Title: Ferulic acid 4-sulfate

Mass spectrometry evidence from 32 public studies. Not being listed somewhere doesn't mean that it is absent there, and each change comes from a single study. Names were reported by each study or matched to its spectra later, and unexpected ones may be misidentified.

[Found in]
- blood plasma (Homo sapiens)  8 studies
- blood serum (Mus musculus)  6 studies
- urine (Homo sapiens)  5 studies
- blood serum (Homo sapiens)  5 studies
- blood plasma (Mus musculus)  2 studies
- liver (Mus musculus)  2 studies
- milk (Bos taurus)  1 study
- meconium (Homo sapiens)  1 study
- feces (Homo sapiens)  1 study
- cecal contents (Mus musculus)  1 study
- lung (Mus musculus)  1 study
- placenta (Mus musculus)  1 study
- fetal serum (Mus musculus)  1 study
- heart (Mus musculus)  1 study
- quadriceps muscle (Mus musculus)  1 study
- blood serum (Rattus norvegicus)  1 study

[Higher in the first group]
- Charles River (hyperparasitemia-susceptible) vs Jackson (resistant) vendor mice [blood serum of 7-week-old female C57BL/6 mice]: 1.9-fold (n=6)
- calorie restriction in two meals (fasted overnight) vs ad libitum feeding (not fasted) [blood serum of 87-week-old female C57BL/6J mice]: 2.3-fold (n=8)